== Small-molecule composition of loquat (Eriobotrya japonica) floral nectar, positive-ion mode ==

Loquat floral nectar was collected with micro-capillaries on winter mornings, pooled by day and filtered to remove pollen. Metabolites were measured by widely targeted UPLC-MS/MS in MRM mode, with this page covering compounds ionised in positive mode.

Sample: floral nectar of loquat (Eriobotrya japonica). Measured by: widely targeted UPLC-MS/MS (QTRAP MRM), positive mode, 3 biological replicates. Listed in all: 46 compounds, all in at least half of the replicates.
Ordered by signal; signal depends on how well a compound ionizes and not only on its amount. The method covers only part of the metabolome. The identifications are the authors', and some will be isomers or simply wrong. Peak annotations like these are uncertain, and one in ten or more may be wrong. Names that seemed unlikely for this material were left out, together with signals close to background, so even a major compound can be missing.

• Proline
• Phenylalanine
• Glycerophosphocholine
• Choline
• Glutamine
• Lysine
• Asparagine
• Histidine
• Nicotinic acid
• Glutamic acid
• Pyroglutamic acid
• Adenine
• Ornithine
• Valine
• Tricoumaroyl spermidine
• Pantothenic acid
• Betaine
• Tyrosine (tentative)
• Tryptophan
• Guanosine
• Aspartic acid
• Arginine
• Phosphocholine
• 2-Aminoadipic acid
• Benzoic acid
• N1,N10-Dicoumaroylspermidine
• Citrulline
• 5'-Methylthioadenosine
• Adenosine (tentative)
• Methionine
• 1-Aminocyclopropanecarboxylic acid
• Nicotinamide
• 5-Methylfurfural
• LPC 18:2
• 4-Hydroxycinnamic acid
• Serine
• AMP
• LPC 16:0
• Spermidine
• Isoquercitrin (tentative)
• Astragalin (tentative)
• Cytidine
• Rutin
• Quercetin
• Cytosine
• LPC 18:3

Proline leads, followed by many other free amino acids including phenylalanine, glutamine, lysine and asparagine. Choline and glycerophosphocholine are also prominent. Hydroxycinnamoyl spermidines such as tricoumaroyl spermidine, which are typical of the pollen coat, are detected as well, suggesting some pollen-derived material despite filtration.